Lipid extract of gonadal versus inguinal white adipose tissue in female Kunming mice

Adult female Kunming mice were sampled for two white fat depots. The gonadal depot around the ovary is visceral, and the inguinal depot in the groin is subcutaneous. Lipid extracts were profiled by untargeted reversed-phase liquid chromatography–mass spectrometry in negative ion mode, with the inguinal depot as the reference.

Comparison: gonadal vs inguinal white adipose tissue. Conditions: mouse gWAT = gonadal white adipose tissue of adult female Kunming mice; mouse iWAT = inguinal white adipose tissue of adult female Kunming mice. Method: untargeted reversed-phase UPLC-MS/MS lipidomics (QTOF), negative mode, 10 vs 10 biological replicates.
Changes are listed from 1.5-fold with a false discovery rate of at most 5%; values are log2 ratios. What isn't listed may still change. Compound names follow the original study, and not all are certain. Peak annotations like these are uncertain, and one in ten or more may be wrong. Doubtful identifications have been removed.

Of 20 compounds compared, none was higher and 1 lower in “mouse gWAT” than in “mouse iWAT”.

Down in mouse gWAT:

| Compound | Log2 ratio | Replicates agreeing |
| --- | --- | --- |
| Phenylalanine | -1.5 | 10/10 |

The amino acid phenylalanine is lower in gonadal fat. In female mice the inguinal fat pad also holds mammary gland tissue and a lymph node, so differences in small polar metabolites may partly reflect these non-adipose cells. The extraction was designed for lipids, so polar metabolites are sampled only in part.